**Polar metabolites in mouse Hoxb8-ER myeloid progenitor clones with Sox4 overexpression and Tet2 knockout versus control**

Mouse bone marrow cells were conditionally immortalized with an estrogen-regulated Hoxb8 fusion and kept as granulocyte-monocyte progenitors in estradiol and stem cell factor. Single-cell clones were derived from them, and sister lines from the same parental clones received either control vectors or Sox4 overexpression plus Cre-mediated deletion of a floxed Tet2 gene. Tet2 is a dioxygenase that oxidizes 5-methylcytosine and is among the genes most often mutated in clonal hematopoiesis. Polar metabolites were profiled by HILIC LC-MS.

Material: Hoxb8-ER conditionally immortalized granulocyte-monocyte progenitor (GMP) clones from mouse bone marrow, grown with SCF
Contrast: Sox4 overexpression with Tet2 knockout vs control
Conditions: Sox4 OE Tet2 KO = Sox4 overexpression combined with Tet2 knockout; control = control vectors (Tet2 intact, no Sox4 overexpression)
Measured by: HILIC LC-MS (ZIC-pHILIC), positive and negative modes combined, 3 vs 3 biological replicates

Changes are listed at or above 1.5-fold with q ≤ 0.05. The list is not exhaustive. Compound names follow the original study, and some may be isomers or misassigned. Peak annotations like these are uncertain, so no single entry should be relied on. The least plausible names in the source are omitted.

Of 33 compounds compared, 2 were higher and none lower in “Sox4 OE Tet2 KO” than in “control”.

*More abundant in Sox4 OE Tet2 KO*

| metabolite | fold | consistent replicates |
| --- | --- | --- |
| Hydroxyglutaric acid | 6.9-fold | 3/3 |
| ATP | 5-fold | 3/3 |

Hydroxyglutaric acid and ATP rise, hydroxyglutaric acid the more. A similar pattern appears in lines overexpressing Sox4 with Tet2 intact, so Sox4 rather than the Tet2 loss seems to account for most of it. The isomer of hydroxyglutaric acid was not resolved. The replicates are repeat cultures of clonal lines, not cells from separate mice.